# Oncogene-induced versus uninduced mouse mammary organoids: spent-medium metabolites

Organoids grown from primary mammary epithelial cells of TetO-cMYC/TetO-Neu/MMTV-rtTA mice were given doxycycline to switch on the MYC and Neu oncogenes, turning them into proliferating tumor organoids. They were compared with uninduced organoids grown in parallel. Spent serum-free medium was analysed by targeted GC-MS, so lower values indicate greater uptake or less release than in normal organoids, and higher values indicate greater release.

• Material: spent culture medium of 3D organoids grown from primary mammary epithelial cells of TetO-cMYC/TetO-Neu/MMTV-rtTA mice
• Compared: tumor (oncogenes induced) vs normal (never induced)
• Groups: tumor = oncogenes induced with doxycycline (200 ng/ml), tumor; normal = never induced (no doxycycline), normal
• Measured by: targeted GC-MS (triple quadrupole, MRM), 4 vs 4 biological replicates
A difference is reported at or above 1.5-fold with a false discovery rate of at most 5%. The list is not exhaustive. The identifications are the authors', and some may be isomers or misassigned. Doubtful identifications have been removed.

Of 29 compounds tested, 10 were higher and 7 lower in “tumor” than in “normal”.

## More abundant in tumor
Lactic acid: 4.6×, q=0.0005; Succinic acid: 3.3×, q=0.0001; Alanine: 3×, q=7e-05; Putrescine: 3×, q=0.001; Ornithine: 2.9×, q=0.0009; Urea: 2.5×, q=0.0009; Proline: 2.4×, q=0.0001; Fumaric acid: 2.2×, q=0.0003; Glycine: 1.7×, q=0.0002; Glycerol: 1.6×, q=0.006.

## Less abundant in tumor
Glucose: 41×, q=7e-05; Methionine: 3×, q=0.0005; Phenylalanine: 2.7×, q=0.0001; Serine: 1.9×, q=0.0003; Glutamine: 1.7×, q=0.0005; Isoleucine: 1.7×, q=0.02; Aspartic acid: 1.6×, q=0.02.

Glucose is depleted about 40-fold in tumor medium while lactic acid rises 4.6-fold, which fits strongly increased glycolysis. Alanine, succinic acid, ornithine, urea, putrescine and proline are also released in greater amounts, and methionine, phenylalanine and isoleucine are lower, suggesting greater uptake. Tumor organoids contain many more proliferating cells, and the medium values were not normalised to cell number.